## DG 18:1_22:4

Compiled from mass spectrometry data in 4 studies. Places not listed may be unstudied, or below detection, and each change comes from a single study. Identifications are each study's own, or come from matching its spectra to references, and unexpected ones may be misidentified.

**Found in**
* EO771 cells (Mus musculus)	1 study
* heart (Mus musculus)	1 study
* liver (Mus musculus)	1 study
* blubber (Tursiops truncatus)	1 study